**Metabolites of juvenile fourfinger threadfin (Eleutheronema tetradactylum) brain at 28 °C, HILIC positive mode**

Whole brains were collected from juvenile fourfinger threadfin held at their usual 28 °C, serving as the reference before cold exposure. Extracts were analysed by untargeted hydrophilic interaction liquid chromatography–mass spectrometry in positive ion mode, which detects choline-containing lipids, amines, acylcarnitines and nucleosides well. Compound names are putative, based on accurate mass and fragmentation spectra.

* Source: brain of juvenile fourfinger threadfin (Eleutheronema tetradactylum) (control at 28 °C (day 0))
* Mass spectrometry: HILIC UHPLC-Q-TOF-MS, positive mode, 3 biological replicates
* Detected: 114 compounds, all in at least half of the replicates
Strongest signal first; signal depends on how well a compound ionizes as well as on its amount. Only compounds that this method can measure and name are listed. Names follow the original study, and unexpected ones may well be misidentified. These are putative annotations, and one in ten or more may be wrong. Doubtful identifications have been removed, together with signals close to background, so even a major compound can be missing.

LPC 18:1; PC 16:0_18:1; Creatine; N-Acetylhistidine; Nicotinamide; LPC 18:0; Choline; LPE 18:0; Carnitine.
PC 22:6_22:6; Acetylcholine; CAR 16:0; PC 14:0_16:0; Hypoxanthine; PC 16:0_18:2; PS 18:0_22:6; PC 18:1_18:1; LPC 18:2.
CAR 14:0; LPE 18:1; CAR 18:1; AMP; LPC O-18:0; PE 18:0_22:6; Adenine; PE 16:0_22:6; CAR 2:0.
Glutamic acid; Arginine; Isobutyrylcarnitine; Betaine; Proline; Oleoyl ethanolamide; Cer 18:0;O2/18:0; PC P-18:0/18:1; GABA.
PE 18:0_18:1; Creatinine; ADP-ribose; CAR 18:2; Ala-Pro; 5'-Methylthioadenosine; SM 34:1;O2; Adenosine; DG 16:0_18:1.
Guanine; MG 18:0; SM 18:1;O2/18:0; Lys-Val; Val-Ile; Lys-Gln; Anserine; Gln-Glu; PE 16:0_18:1.
His-Leu; PE 18:1_18:1; S-Adenosylhomocysteine; Lys-Thr; Threonine; 3-Hydroxybutyrylcarnitine; LPE 18:2; Histidine; Val-Glu.
Ile-Ala; CAR 6:0; DG 18:1_18:1; Lys-Leu; Phenylalanine; N-Acetylaspartylglutamic acid; Glycerophosphoethanolamine; ADP; Val-Val.
Ile-Arg; Leu-Ser; Val-Ala; DG 16:0_16:0; SM 18:1;O2/24:1; His-Glu; Cer 18:1;O2/24:1; MG 16:0; Cytidine.
PE 16:0_18:2; Aspartic acid; LPC O-16:0; His-Val; HexCer 18:1;O2/24:1; S-Adenosylmethionine; gamma-Linolenic acid; Urea; Methionine.
Ala-Gln; Lys-Asn; gamma-Glu-Cys; Tyr-Val; Met-Thr; Gln-Gln; LPA 16:0; GMP; Thr-Ser.
Glu-Asn; Glutarylcarnitine; CDP-choline; 3-Methylhistidine; Gly-Leu; Phe-Ala; NAD+; Cortisol; 4-Guanidinobutanoic acid.
Uridine; GalCer 18:1;O2/18:0; His-Phe; GDP-mannose; N-Acetylalanine; NADH.

Choline phospholipids, led by LPC 18:1 and PC 16:0_18:1, dominate the signal, followed by creatine and N-acetylhistidine, a compound known to be plentiful in the brain and eye of teleost fish. Neurotransmitter-related molecules such as acetylcholine, glutamic acid and GABA are detected, along with a series of acylcarnitines. Ionization efficiency differs widely between compound classes, so ranks are not a direct measure of amount.